## Polar metabolites of cultured Leishmania donovani promastigotes, cloned strain BPK275

Leishmania donovani, the parasite that causes visceral leishmaniasis, was grown in culture as promastigotes, the flagellated form found in the sand fly. BPK275 is a cloned strain derived from a clinical isolate from Nepal, and it is one of several strains compared for how aneuploidy, meaning changes in chromosome copy number, affects gene products and metabolism. Washed parasite pellets were extracted with chloroform, methanol and water, and polar metabolites were profiled by hydrophilic interaction chromatography with high-resolution mass spectrometry. Identifications were made by accurate mass against metabolite databases, so they are putative.

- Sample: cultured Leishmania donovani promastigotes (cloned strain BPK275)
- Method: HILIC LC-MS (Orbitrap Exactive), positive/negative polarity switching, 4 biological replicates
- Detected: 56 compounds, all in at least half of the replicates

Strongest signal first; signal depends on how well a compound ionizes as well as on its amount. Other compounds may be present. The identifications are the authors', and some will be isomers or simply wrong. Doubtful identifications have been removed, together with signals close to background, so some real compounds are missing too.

1. Glutamic acid
2. Leucine
3. Valine
4. Alanine
5. Phenylalanine
6. Lysine
7. Arginine
8. Proline
9. Threonine
10. Glutamine
11. Cystathionine
12. Phosphate
13. Betaine
14. Pyroglutamic acid
15. Hexitol
16. Methionine
17. Tyrosine
18. Glycerophosphocholine
19. Histidine
20. Glycine
21. Putrescine
22. Trypanothione disulfide
23. Ornithine
24. Hexose phosphate
25. Spermidine
26. Aspartic acid
27. Homoserine
28. Serine
29. Allantoin
30. Carnitine
31. Tryptophan
32. Deoxycytidine
33. Glutathione
34. Asparagine
35. Arabitol
36. Glycerol 3-phosphate
37. NAD+
38. Phosphoenolpyruvic acid
39. Taurine
40. S-Adenosylmethionine
41. Indolelactic acid
42. Sedoheptulose 7-phosphate
43. AMP
44. N-Acetylspermidine
45. GMP
46. Uric acid
47. Argininosuccinic acid
48. UMP
49. Glu-Ala
50. S-Methylcysteine
51. Cysteine-glutathione disulfide
52. Citrulline
53. Cytidine
54. Glutathione disulfide
55. Phosphoethanolamine
56. Glycerophosphoethanolamine

Free amino acids dominate, with glutamic acid, leucine, valine and alanine at the top. Trypanothione disulfide, the oxidized form of the glutathione–spermidine conjugate that trypanosomatids use in place of glutathione as their main redox thiol, is detected alongside its building blocks glutathione and spermidine, and the spermidine precursor putrescine. Names assigned by mass alone cannot separate isomers, so hexitol or hexose phosphate may each cover more than one compound.